**N1,N10-Dicoumaroylspermidine**

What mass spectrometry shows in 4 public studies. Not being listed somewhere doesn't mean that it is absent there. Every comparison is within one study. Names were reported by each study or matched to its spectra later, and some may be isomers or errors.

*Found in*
• floral nectar (Eriobotrya japonica) [1 study]
• honey (Eriobotrya japonica) [1 study]
• bud (Lycium barbarum) [1 study]
• root (Nicotiana tabacum) [1 study]

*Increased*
• antibiotic treatment vs untreated [feces of female C57BL/6J mice]: quantified only in antibiotics (n=8)

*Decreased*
• loquat honey vs loquat nectar [mature loquat (Eriobotrya japonica) honey made by honey bees vs floral nectar of loquat (Eriobotrya japonica)]: 2.6-fold (n=3)